## PC 15:0_16:0

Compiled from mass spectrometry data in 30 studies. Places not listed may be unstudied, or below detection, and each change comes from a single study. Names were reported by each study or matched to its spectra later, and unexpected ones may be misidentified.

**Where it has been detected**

- blood serum (Homo sapiens): 5 studies
- blood plasma (Homo sapiens): 2 studies
- liver (Mus musculus): 2 studies
- blood plasma (Capra hircus): 1 study
- HCT116 cells (Homo sapiens): 1 study
- iPSC-derived brain organoids (Homo sapiens): 1 study
- colorectal tumor (Homo sapiens): 1 study
- breast cancer xenograft (Homo sapiens with Mus musculus): 1 study
- breast cancer xenograft (Homo sapiens with Mus musculus with Gallus gallus): 1 study
- HEC-1-B cells (Homo sapiens): 1 study
- 786-O xenograft tumor (Homo sapiens with Mus musculus): 1 study
- gingiva (Homo sapiens): 1 study
- breast cancer cell lines (Homo sapiens): 1 study
- BV-2 cells (Mus musculus): 1 study
- skin wound (Mus musculus): 1 study
- skeletal muscle (Mus musculus): 1 study
- colon (Mus musculus): 1 study
- subcutaneous adipose tissue (Mus musculus): 1 study
- kidney (Mus musculus): 1 study
- brain (Mus musculus): 1 study
- retina (Mus musculus): 1 study
- blood serum (Rattus norvegicus): 1 study
- blood plasma (Sus scrofa): 1 study
- backfat (Sus scrofa): 1 study

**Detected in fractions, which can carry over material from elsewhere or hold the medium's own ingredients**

- retina, photoreceptor outer segments (Danio rerio): 1 study

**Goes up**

- fatal vs asymptomatic COVID-19 [serum of adult COVID-19 patients without major comorbidities]: 2.6× (n=16)
- ischemia-reperfusion injury (45 days) vs uninjured, aged mice [kidneys of male C57BL/6J mice]: 1.6× (n=3)
- Rhein hydrogel vs vehicle [biofilm-infected diabetic skin wound tissue of C57BL/6J mice]: 1.9× (n=3)

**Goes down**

- 30% DDGS diet vs control diet [backfat of finishing pigs]: 2.3× (n=6)
- methionine-choline deficient diet vs control diet [liver of mice]: 5.9× (n=6)